**TG 22:5_36:2**

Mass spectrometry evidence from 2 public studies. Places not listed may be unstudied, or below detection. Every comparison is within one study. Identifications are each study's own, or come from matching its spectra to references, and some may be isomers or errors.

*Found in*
* breast cancer cell lines (Homo sapiens)	1 study
* EO771 cells (Mus musculus)	1 study

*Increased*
* palmitoleic acid (5 µM, 2 days) vs DMSO — mouse EO771 breast cancer cells — 4.7x (n=3)